**HexCer 18:1;O2/18:0;O**

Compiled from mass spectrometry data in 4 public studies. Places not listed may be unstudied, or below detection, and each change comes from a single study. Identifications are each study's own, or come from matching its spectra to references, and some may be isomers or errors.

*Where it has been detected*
brain (Mus musculus) [2 studies]
colon contents (Mus musculus) [1 study]
colon contents (Mus musculus with Trichinella spiralis) [1 study]
hippocampus (Mus musculus) [1 study]